Metabolites in brown forewings of the spotted lanternfly Lycorma delicatula (negative-ion LC-MS)

Forewings were cut from anaesthetized adult spotted lanternflies collected around Beijing in autumn, rinsed in buffer and frozen. Each sample pooled roughly 100 mg of forewings from many insects and was extracted in cold 80% methanol before untargeted reverse-phase LC-MS/MS in negative-ion mode. The forewings of this planthopper occur in a brown and a blue form, and these samples come from the brown form.

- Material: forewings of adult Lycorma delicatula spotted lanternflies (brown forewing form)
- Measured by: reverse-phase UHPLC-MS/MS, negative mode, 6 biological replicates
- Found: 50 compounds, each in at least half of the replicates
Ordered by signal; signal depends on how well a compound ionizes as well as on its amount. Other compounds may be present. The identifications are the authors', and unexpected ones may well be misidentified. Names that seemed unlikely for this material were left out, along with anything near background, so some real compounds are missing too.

- Pantothenic acid
- Trehalose
- Citric acid
- Tyrosine
- Malic acid
- Uric acid
- Fructose
- LPC 18:2
- Glutamine
- Glutamic acid
- Guanosine
- Histidine
- Tryptophan
- Alanine
- Glucose 1-phosphate
- Uridine
- Phosphate
- Uracil
- GABA
- Glutathione
- Methionine
- Phenylalanine
- Threonine
- 2-Hydroxyglutaric acid
- Phosphoethanolamine
- Gluconic acid
- Aspartic acid
- IMP
- 3-Hydroxy-3-methylglutaric acid
- Ornithine
- Glutathione disulfide
- UDP-N-acetylglucosamine
- Asparagine
- Glycerophosphoinositol
- Trehalose 6-phosphate
- UDP-galactose
- N-Acetylglucosamine 1-phosphate
- Allantoin
- Gluconolactone
- Adenosine
- LPE 16:1
- Cytidine
- Riboflavin
- LPI 18:1
- Xanthine
- Leu-Pro
- Biopterin
- Leu-Leu
- Glycerophosphoglycerol
- LPE 18:2

Trehalose, the main circulating sugar of insects, ranks near the top alongside pantothenic acid and citric and malic acids. The nitrogen-excretion products uric acid and allantoin are also detected, as is biopterin, a pterin of the kind that serves as an insect pigment. The wing veins carry haemolymph, so some of these compounds may come from the insect's blood and not from the wing cuticle itself.